**Targeted cationic metabolites in feces of adult women (mothers of infants), by capillary electrophoresis–mass spectrometry**

Freeze-dried stool from mothers in a three-generation family cohort was analysed by multisegment-injection capillary electrophoresis–mass spectrometry in positive ion mode. A targeted panel covered amino acids and microbial amines that an earlier gas chromatography survey of the same samples had not detected.

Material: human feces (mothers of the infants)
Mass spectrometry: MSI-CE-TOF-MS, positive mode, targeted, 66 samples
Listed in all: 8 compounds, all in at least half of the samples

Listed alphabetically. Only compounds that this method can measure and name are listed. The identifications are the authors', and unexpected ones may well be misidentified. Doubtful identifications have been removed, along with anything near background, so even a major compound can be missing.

Aspartic acid
Cadaverine
Choline
GABA
Glycine
Histidine
Putrescine
Tryptophan

The panel combines free amino acids with putrescine and cadaverine, polyamines that gut bacteria make by decarboxylating ornithine or arginine and lysine. It also includes GABA, which some gut bacteria produce from glutamate.